## PC 37:5

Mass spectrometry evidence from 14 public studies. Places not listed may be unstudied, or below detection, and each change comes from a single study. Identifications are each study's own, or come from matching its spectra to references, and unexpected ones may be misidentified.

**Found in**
blood plasma (Homo sapiens)  3 studies
liver (Mus musculus)  3 studies
wing (Bombyx mori)  1 study
young adult (Caenorhabditis elegans)  1 study
peripheral blood mononuclear cells (Homo sapiens)  1 study
blood serum (Homo sapiens)  1 study
gastrocnemius muscle (Mus musculus)  1 study
blood plasma (Mus musculus)  1 study
heart (Mus musculus)  1 study
ovary (Mytilus edulis)  1 study
testis (Mytilus edulis)  1 study

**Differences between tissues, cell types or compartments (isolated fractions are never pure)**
ovary vs testis — Mytilus edulis — 2x lower (n=43)